Title: Streptococcus pyogenes SP444 (M4) cells: polar metabolites after 2 h in pooled human serum versus RPMI 1640

SP444 is an emm type M4 clinical blood isolate of Streptococcus pyogenes, the group A streptococcus behind invasive infections and sepsis. Cells grown overnight in rich broth were transferred either to pooled human serum, as a model of the bloodstream, or to RPMI 1640 medium. They were then quenched in cold PBS, washed and extracted, and their derivatized metabolites were measured by targeted GC-MS/MS.

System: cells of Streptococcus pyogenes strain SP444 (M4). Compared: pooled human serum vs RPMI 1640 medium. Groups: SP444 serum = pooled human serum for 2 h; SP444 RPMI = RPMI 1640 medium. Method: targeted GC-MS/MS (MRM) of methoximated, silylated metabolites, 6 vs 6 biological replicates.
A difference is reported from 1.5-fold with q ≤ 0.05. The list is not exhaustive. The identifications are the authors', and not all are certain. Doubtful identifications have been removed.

Of 53 compounds compared, 10 were higher and 12 lower in “SP444 serum” than in “SP444 RPMI”.

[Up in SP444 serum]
* Mannose 6-phosphate	62x, 6/6 agree, q=3e-08
* Valine	12x, 6/6 agree, q=3e-08
* Leucine	6.4x, 6/6 agree, q=7e-07
* Lysine	6.2x, 6/6 agree, q=2e-06
* Isoleucine	5.6x, 6/6 agree, q=5e-06
* Alanine	3.6x, 6/6 agree, q=8e-07
* Proline	3.2x, 6/6 agree, q=0.002
* Phenylalanine	2.1x, 6/6 agree, q=0.0001
* Malic acid	2.1x, 6/6 agree, q=0.006
* Tyrosine	1.8x, 5/6 agree, q=0.02

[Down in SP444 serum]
* 2-Phosphoglyceric acid	16x, 6/6 agree, q=0.0001
* Phosphoenolpyruvic acid	14x, 6/6 agree, q=0.0001
* 3-Phosphoglyceric acid	12x, 6/6 agree, q=4e-05
* Pantothenic acid	4.3x, 6/6 agree, q=1e-05
* Fumaric acid	3.4x, 6/6 agree, q=0.0001
* Thymine	2.8x, 6/6 agree, q=0.0002
* Ornithine	2.7x, 6/6 agree, q=0.003
* Adenine	2.2x, 5/6 agree, q=0.03
* Pyruvic acid	2x, 6/6 agree, q=0.002
* Uridine	1.8x, 6/6 agree, q=0.02
* Nicotinamide	1.8x, 5/6 agree, q=0.02
* Methionine	1.5x, 6/6 agree, q=0.009

Mannose 6-phosphate rises about 62-fold in serum-exposed cells. Several free amino acids are also higher, among them valine, leucine, isoleucine, lysine and alanine. Phosphoenolpyruvate, 2-phosphoglycerate and 3-phosphoglycerate fall 12- to 16-fold, a depletion of the lower glycolytic intermediates.